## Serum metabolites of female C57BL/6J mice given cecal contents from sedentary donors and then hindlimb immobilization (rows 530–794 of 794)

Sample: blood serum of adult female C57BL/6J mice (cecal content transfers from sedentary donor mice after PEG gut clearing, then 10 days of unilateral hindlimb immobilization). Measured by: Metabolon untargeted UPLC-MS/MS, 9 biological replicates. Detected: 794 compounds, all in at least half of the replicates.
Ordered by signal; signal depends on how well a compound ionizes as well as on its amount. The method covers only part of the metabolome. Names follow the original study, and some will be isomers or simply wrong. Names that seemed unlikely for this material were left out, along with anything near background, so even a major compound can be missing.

| rank | compound | seen in |
| --- | --- | --- |
| 530 | 3-Hydroxyisovaleric acid | 8/9 |
| 531 | SM 18:0;O2/22:0 (tentative) | 9/9 |
| 532 | Ferulic acid 4-sulfate | 9/9 |
| 533 | 2-Keto-3-deoxygluconic acid | 9/9 |
| 534 | 2-Hydroxyphenylacetic acid | 9/9 |
| 535 | DG 16:0_20:4 (tentative) | 7/9 |
| 536 | Cer 18:0;O3/16:0 | 8/9 |
| 537 | N-Acetylkynurenine | 9/9 |
| 538 | Valerylglycine | 9/9 |
| 539 | 4-Acetamidobutanoic acid | 9/9 |
| 540 | LPE P-16:0 (tentative) | 9/9 |
| 541 | Hypoxanthine | 5/9 |
| 542 | 18-Methylnonadecanoic acid | 9/9 |
| 543 | Tauroursodeoxycholic acid | 9/9 |
| 544 | 3-Indoleglyoxylic acid | 9/9 |
| 545 | FA 22:2 | 9/9 |
| 546 | Oleoyl ethanolamide | 9/9 |
| 547 | 2-Hydroxyisocaproic acid | 7/9 |
| 548 | Mevalonic acid | 9/9 |
| 549 | Dihydrothymine | 6/9 |
| 550 | 2,3-Dihydroxyisovaleric acid | 9/9 |
| 551 | CAR 11:1 | 9/9 |
| 552 | LPE P-18:0 (tentative) | 9/9 |
| 553 | CAR 18:1;DC (tentative) | 9/9 |
| 554 | Orotidine | 9/9 |
| 555 | Dimethyl sulfone | 9/9 |
| 556 | 2-Hydroxydecanedioic acid | 9/9 |
| 557 | Cer 18:1;O2/18:0 (tentative) | 9/9 |
| 558 | Bilirubin (tentative) | 9/9 |
| 559 | Xanthurenic acid | 9/9 |
| 560 | Palmitoylethanolamide | 9/9 |
| 561 | 3-(3-Hydroxyphenyl)propanoic acid | 8/9 |
| 562 | Anthranilic acid | 9/9 |
| 563 | Cysteine | 9/9 |
| 564 | FA 22:3 | 9/9 |
| 565 | PE P-16:0/18:1 (tentative) | 8/9 |
| 566 | Oxindole-3-acetic acid | 9/9 |
| 567 | Methionine sulfone | 9/9 |
| 568 | N6-Acetyllysine | 9/9 |
| 569 | LPI 18:1 | 9/9 |
| 570 | Val-Leu | 6/9 |
| 571 | S1P | 9/9 |
| 572 | MG 20:4 | 8/9 |
| 573 | 12,13-DiHOME | 8/9 |
| 574 | Cer 40:2;O2 (tentative) | 6/9 |
| 575 | CAR 16:0;OH | 9/9 |
| 576 | 14-HDoHE or 17-HDoHE | 9/9 |
| 577 | 2-Isopropylmalic acid | 9/9 |
| 578 | 3-Hydroxy-2-ethylpropionic acid | 8/9 |
| 579 | LPG 18:2 (tentative) | 9/9 |
| 580 | Phenyl glucuronide | 9/9 |
| 581 | CAR 17:0 (tentative) | 9/9 |
| 582 | CAR 20:3 (tentative) | 8/9 |
| 583 | DG 16:0_18:1 (tentative) | 7/9 |
| 584 | Sebacic acid | 9/9 |
| 585 | Indoleacetylglycine | 9/9 |
| 586 | MG 20:3 | 9/9 |
| 587 | Sphinganine 1-phosphate | 9/9 |
| 588 | Xylose | 8/9 |
| 589 | 6-Hydroxyindole sulfate | 9/9 |
| 590 | 3-Methylcrotonylglycine | 9/9 |
| 591 | Pimelic acid | 9/9 |
| 592 | 2-Hydroxy-4-(methylthio)butanoic acid | 9/9 |
| 593 | LPE 20:5 (tentative) | 9/9 |
| 594 | Hydroxyasparagine (tentative) | 9/9 |
| 595 | Isovaleric acid | 6/9 |
| 596 | Carboxyethyl-GABA | 9/9 |
| 597 | 3-Amino-2-piperidone | 9/9 |
| 598 | 4-Acetamidobenzoic acid | 9/9 |
| 599 | 3-Methylglutaconic acid | 9/9 |
| 600 | Ophthalmic acid | 9/9 |
| 601 | N-Acetyl-1-methylhistidine (tentative) | 8/9 |
| 602 | 12-HHTrE | 9/9 |
| 603 | SM 39:2;O2 (tentative) | 9/9 |
| 604 | Hexadecanedioic acid | 9/9 |
| 605 | Adenosine | 9/9 |
| 606 | Tiglylglycine | 9/9 |
| 607 | CAR 8:0 | 9/9 |
| 608 | CAR 24:0 (tentative) | 9/9 |
| 609 | N-Acetyl-beta-alanine | 9/9 |
| 610 | Kynurenic acid | 9/9 |
| 611 | Phe-Hyp (tentative) | 6/9 |
| 612 | N2,N5-Diacetylornithine | 9/9 |
| 613 | Taurochenodeoxycholic acid | 7/9 |
| 614 | 4-Hydroxyphenylacetic acid | 8/9 |
| 615 | FA 10:1 | 9/9 |
| 616 | CAR 20:0 (tentative) | 9/9 |
| 617 | CAR 8:0;DC | 7/9 |
| 618 | Tartronic acid | 6/9 |
| 619 | Pi-Methylimidazoleacetic acid | 9/9 |
| 620 | Argininosuccinic acid | 9/9 |
| 621 | Octadecanedioic acid | 8/9 |
| 622 | 2-Methylcitric acid or Homocitric acid | 9/9 |
| 623 | Phenylpropionylglycine | 9/9 |
| 624 | 5-Methylcytidine | 9/9 |
| 625 | SM 36:0;O2 (tentative) | 9/9 |
| 626 | 5-Hydroxyindoleacetic acid | 9/9 |
| 627 | 2'-O-Methyluridine | 9/9 |
| 628 | Succinoyltaurine | 9/9 |
| 629 | 2-Oxobutanoic acid | 9/9 |
| 630 | Allothreonine | 9/9 |
| 631 | Pentonic acid (tentative) | 9/9 |
| 632 | Arabitol or Xylitol | 9/9 |
| 633 | CAR 15:0 (tentative) | 9/9 |
| 634 | N-Acetylhomocitrulline | 9/9 |
| 635 | N-Acetylneuraminic acid | 9/9 |
| 636 | 3-Aminoisobutyric acid | 6/9 |
| 637 | 4-Hydroxycinnamic acid | 9/9 |
| 638 | gamma-Glutamyl-2-aminobutyric acid | 8/9 |
| 639 | LPE 20:1 (tentative) | 9/9 |
| 640 | 4-Vinylcatechol sulfate | 7/9 |
| 641 | N2-Acetylornithine | 9/9 |
| 642 | PS 18:0_20:4 | 8/9 |
| 643 | N-Acetylvaline | 9/9 |
| 644 | Guanosine | 5/9 |
| 645 | Succinylcarnitine | 9/9 |
| 646 | Desaminotyrosine | 9/9 |
| 647 | Indole-3-carboxylic acid | 9/9 |
| 648 | Murideoxycholic acid | 7/9 |
| 649 | 3-Methoxytyrosine | 9/9 |
| 650 | C-Glycosyltryptophan | 9/9 |
| 651 | Propionylglycine | 9/9 |
| 652 | Sedoheptulose 7-phosphate | 7/9 |
| 653 | Indoxyl glucuronide | 9/9 |
| 654 | MG 22:6 | 9/9 |
| 655 | Glycolic acid | 9/9 |
| 656 | Adenine | 9/9 |
| 657 | Nicotinic acid riboside | 9/9 |
| 658 | Adipic acid | 9/9 |
| 659 | Glucose 6-phosphate | 9/9 |
| 660 | Galactosylhydroxylysine | 9/9 |
| 661 | CAR 10:0 | 8/9 |
| 662 | 2-Butenoylglycine | 9/9 |
| 663 | Dihydroferulic acid sulfate | 9/9 |
| 664 | Putrescine | 8/9 |
| 665 | CAR 10:0;OH | 8/9 |
| 666 | 3-Hydroxybutyrylglycine (tentative) | 5/9 |
| 667 | N-Acetylcitrulline | 8/9 |
| 668 | Homocitrulline | 9/9 |
| 669 | Ferulic acid | 9/9 |
| 670 | Riboflavin | 9/9 |
| 671 | Gentisic acid | 9/9 |
| 672 | Hydroxytrimethyllysine (tentative) | 9/9 |
| 673 | Allantoic acid | 9/9 |
| 674 | CAR 6:0;OH | 9/9 |
| 675 | Glycerophosphoinositol (tentative) | 9/9 |
| 676 | N-Linoleoyltaurine (tentative) | 9/9 |
| 677 | Dihydroxyacetone phosphate | 8/9 |
| 678 | Quinolinic acid | 9/9 |
| 679 | N2,N6-Diacetyllysine | 9/9 |
| 680 | Hyocholic acid | 7/9 |
| 681 | HexCer 18:1;O2/23:1 or HexCer 17:1;O2/24:1 (tentative) | 6/9 |
| 682 | 2-Aminooctanoic acid | 9/9 |
| 683 | N-Acetylisoputreanine | 6/9 |
| 684 | Thioproline | 9/9 |
| 685 | Glycerophosphoserine (tentative) | 9/9 |
| 686 | LPI 18:0 (tentative) | 6/9 |
| 687 | Dihydroferulic acid | 9/9 |
| 688 | 4-Amino-5-hydroxymethyl-2-methylpyrimidine | 9/9 |
| 689 | Palmitoleamide (tentative) | 7/9 |
| 690 | Eicosanedioic acid | 9/9 |
| 691 | Palmitoylcholine | 9/9 |
| 692 | Cer 18:2;O2/16:0 (tentative) | 8/9 |
| 693 | S-Methylcysteine sulfoxide | 9/9 |
| 694 | Biotin | 8/9 |
| 695 | Glycitein sulfate | 9/9 |
| 696 | LPC 14:0 (tentative) | 6/9 |
| 697 | N4-Acetylcytidine | 9/9 |
| 698 | Dihydrocaffeic acid sulfate | 8/9 |
| 699 | LPA 18:2 (tentative) | 6/9 |
| 700 | CAR 3:0;DC | 9/9 |
| 701 | N-Acetyl-2-aminoadipic acid | 9/9 |
| 702 | N-Acetylmethionine sulfoxide | 9/9 |
| 703 | o-Cresol sulfate | 7/9 |
| 704 | Sphinganine | 9/9 |
| 705 | N-Acetylputrescine | 9/9 |
| 706 | 3-Methylglutaric acid or 2-Methylglutaric acid | 9/9 |
| 707 | 4-Vinylphenol sulfate | 9/9 |
| 708 | Guanidinosuccinic acid | 9/9 |
| 709 | Erythritol | 9/9 |
| 710 | 1-Methylinosine | 7/9 |
| 711 | MG 20:2 | 9/9 |
| 712 | 5-Methyluridine | 9/9 |
| 713 | 4-Methylhexanoylglycine | 6/9 |
| 714 | Phosphoenolpyruvic acid | 9/9 |
| 715 | Hypotaurine | 9/9 |
| 716 | O-Sulfotyrosine | 9/9 |
| 717 | 3-Hydroxysuberic acid | 9/9 |
| 718 | LPG 18:1 (tentative) | 8/9 |
| 719 | Tetradecanedioic acid | 8/9 |
| 720 | Capryloylglycine | 6/9 |
| 721 | S-Methylcysteine | 9/9 |
| 722 | Phenylacetic acid | 8/9 |
| 723 | Docosanedioic acid | 8/9 |
| 724 | Pimeloylcarnitine or 3-Methyladipoylcarnitine | 6/9 |
| 725 | Lanthionine | 9/9 |
| 726 | N-Oleoyl taurine | 9/9 |
| 727 | 4-Ethylcatechol sulfate | 9/9 |
| 728 | Hydroquinone sulfate | 9/9 |
| 729 | LPE P-18:1 (tentative) | 9/9 |
| 730 | SM 32:2;O2 (tentative) | 7/9 |
| 731 | 4-Hydroxyhippuric acid | 9/9 |
| 732 | Xanthosine | 9/9 |
| 733 | 1,2,3-Benzenetriol sulfate | 9/9 |
| 734 | Arabinose | 7/9 |
| 735 | FA 20:1;DC (tentative) | 9/9 |
| 736 | AMP | 8/9 |
| 737 | Ascorbic acid 2-sulfate | 8/9 |
| 738 | N2-Acetyllysine | 9/9 |
| 739 | Isocitric lactone | 9/9 |
| 740 | Phenylacetyltaurine | 7/9 |
| 741 | Daidzein | 6/9 |
| 742 | Nicotinamide riboside | 9/9 |
| 743 | N-Acetyl-3-methylhistidine (tentative) | 8/9 |
| 744 | p-Cresol glucuronide (tentative) | 9/9 |
| 745 | CAR 18:0;DC (tentative) | 7/9 |
| 746 | Dihydrobiopterin | 9/9 |
| 747 | N-Acetyl-S-(3-hydroxypropyl)cysteine | 9/9 |
| 748 | Methyl phosphate | 9/9 |
| 749 | Sucrose | 9/9 |
| 750 | N6-Carbamoylthreonyladenosine | 8/9 |
| 751 | 3-Hydroxypyridine sulfate | 8/9 |
| 752 | 3-Ureidoisobutyric acid | 9/9 |
| 753 | Isocaproylglycine | 6/9 |
| 754 | Dihydroorotic acid | 9/9 |
| 755 | Gly-Val | 7/9 |
| 756 | 4-Acetylcatechol sulfate | 9/9 |
| 757 | 3-(2-Hydroxyphenyl)propanoic acid | 5/9 |
| 758 | 2-Methoxyhydroquinone sulfate | 7/9 |
| 759 | Ribitol | 9/9 |
| 760 | Quinic acid | 9/9 |
| 761 | Stearoylcholine (tentative) | 5/9 |
| 762 | 5-Methyl-2'-deoxycytidine | 9/9 |
| 763 | LPA 20:4 | 6/9 |
| 764 | S-Carboxymethylcysteine | 7/9 |
| 765 | N-Acetylglucosamine 6-phosphate | 9/9 |
| 766 | Linoleoyl ethanolamide | 5/9 |
| 767 | Dihydrouracil | 6/9 |
| 768 | Carbamoylaspartic acid | 9/9 |
| 769 | 2,3-Dihydroxy-2-methylbutanoic acid | 9/9 |
| 770 | CAR 9:0 | 6/9 |
| 771 | 4-Allylpyrocatechol sulfate | 5/9 |
| 772 | 4-Ethylphenyl sulfate | 7/9 |
| 773 | Biopterin | 7/9 |
| 774 | Tiglylcarnitine | 5/9 |
| 775 | FAD | 9/9 |
| 776 | 3-Methylcytidine | 6/9 |
| 777 | Ribulose or Xylulose | 7/9 |
| 778 | Retinal | 5/9 |
| 779 | 4-Hydroxyglutamic acid | 8/9 |
| 780 | Genistein glucuronide (tentative) | 6/9 |
| 781 | 3-Phosphoglyceric acid | 8/9 |
| 782 | CMP | 7/9 |
| 783 | Thyroxine | 5/9 |
| 784 | 2-Methylbutyrylglycine | 5/9 |
| 785 | 3-Hydroxyphenylacetic acid sulfate | 5/9 |
| 786 | Daidzein 7-O-glucuronide | 5/9 |
| 787 | Guaiacol sulfate | 5/9 |
| 788 | Maltose | 6/9 |
| 789 | 4-Methoxyphenol sulfate | 5/9 |
| 790 | S-Adenosylhomocysteine | 5/9 |
| 791 | Succinyladenosine | 8/9 |
| 792 | N-Acetylglucosaminylasparagine | 5/9 |
| 793 | FA 7:1;DC (tentative) | 5/9 |
| 794 | Hydantoin-5-propionic acid | 5/9 |